# Stearoylglycine

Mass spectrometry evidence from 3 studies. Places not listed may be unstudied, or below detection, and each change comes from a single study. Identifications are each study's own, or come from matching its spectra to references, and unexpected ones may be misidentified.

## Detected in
liver (Mus musculus)  2 studies
blood plasma (Rattus norvegicus)  1 study

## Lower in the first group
high-fat high-fructose diet vs basal diet (10 weeks), in blood plasma of male Sprague-Dawley rats: 1.6-fold (n=6)